# 4-Hydroxybenzoic acid glucoside

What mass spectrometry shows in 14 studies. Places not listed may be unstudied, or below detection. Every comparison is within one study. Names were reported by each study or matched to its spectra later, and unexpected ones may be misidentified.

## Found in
leaf (Arabidopsis thaliana); 2 studies
leaf (Arabidopsis thaliana with Botrytis cinerea); 1 study
leaf (Arabidopsis thaliana with Pseudomonas syringae); 1 study
leaf (Bougainvillea spectabilis); 1 study
pistil (Clematis); 1 study
root (Fragaria x ananassa); 1 study
fruit (Fragaria × ananassa); 1 study
leaf (Kandelia obovata); 1 study
root (Nicotiana tabacum); 1 study
flower (Oldenlandia corymbosa); 1 study
fruit (Oldenlandia corymbosa); 1 study
leaf (Oldenlandia corymbosa); 1 study
root (Oldenlandia corymbosa); 1 study
stem (Oldenlandia corymbosa); 1 study
flower (Oldenlandia diffusa); 1 study
fruit (Oldenlandia diffusa); 1 study
leaf (Oldenlandia diffusa); 1 study
root (Oldenlandia diffusa); 1 study
stem (Oldenlandia diffusa); 1 study
rhizome (Paris polyphylla); 1 study
fruit (Solanum lycopersicum); 1 study
flower (Vitex negundo); 1 study
stem (Vitex negundo); 1 study
leaf (Vitex negundo); 1 study

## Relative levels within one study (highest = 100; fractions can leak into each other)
Vitex negundo: flower 100, stem 8, leaf 6

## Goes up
exocarp of developing Juglans mandshurica fruit; 90 vs 30 days after pollination: 5.3× (n=3)
leaves of 5-6-week-old Arabidopsis thaliana plants; ino80 mutant vs wild type, 0 h after inoculation: 1.9× (n=6)
leaves of 5-6-week-old Arabidopsis thaliana plants; ino80 mutant vs wild type, 6 h after Botrytis cinerea inoculation: 4.2× (n=6)
leaves of 5-6-week-old Arabidopsis thaliana plants; ino80 mutant vs wild type, 12 h after Botrytis cinerea inoculation: 2.1× (n=6)
rosette leaves of four-week-old Arabidopsis thaliana plants; P. syringae infection 12 h vs 0 h, Col-0: 4.9× (n=6)
xylem sap of greenhouse-grown Populus × canescens clone INRA 717-1B4 plants; 0.4 mM vs 2.0 mM ammonium: 4.6× (n=6)
xylem sap of greenhouse-grown Populus × canescens clone INRA 717-1B4 plants; 8.0 mM vs 2.0 mM ammonium: 2.8× (n=6)
xylem sap of greenhouse-grown Populus × canescens clone INRA 717-1B4 plants; 0.4 mM vs 2.0 mM nitrate: 4.6× (n=5)

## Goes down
embryos of developing Juglans mandshurica fruit; 70 vs 30 days after pollination: 4.5× (n=3)
embryos of developing Juglans mandshurica fruit; 90 vs 30 days after pollination: 30× (n=3)
xylem sap of greenhouse-grown Populus × canescens clone INRA 717-1B4 plants; nitrate vs ammonium, both at 8.0 mM: 6.2× (n=6)

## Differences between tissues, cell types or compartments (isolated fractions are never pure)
Oldenlandia corymbosa; flower vs leaf: 1.7× higher (n=6)
Oldenlandia diffusa; flower vs leaf: 4.6× higher (n=6)
Vitex negundo; flower vs stem: 9.3× higher (n=3)
Vitex negundo; flower vs leaf: 16× higher (n=3)
Oldenlandia diffusa; leaf vs root: 1.8× higher (n=6)
Oldenlandia corymbosa; stem vs root: 1.6× lower (n=6)